CE 17:0

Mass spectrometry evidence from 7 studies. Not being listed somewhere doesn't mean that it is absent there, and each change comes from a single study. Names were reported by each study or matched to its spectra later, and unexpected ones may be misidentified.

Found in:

• blood plasma (Homo sapiens); 4 studies
• Huh7 cells (Homo sapiens); 1 study
• blood serum (Homo sapiens); 1 study
• milk (Mus musculus); 1 study

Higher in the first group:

• 6-month convalescence vs acute COVID-19 [EDTA blood plasma of adults]: 1.7× (n=117)

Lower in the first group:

• acute COVID-19 (at hospital admission) vs healthy controls [EDTA blood plasma of adults]: 1.8× (n=28)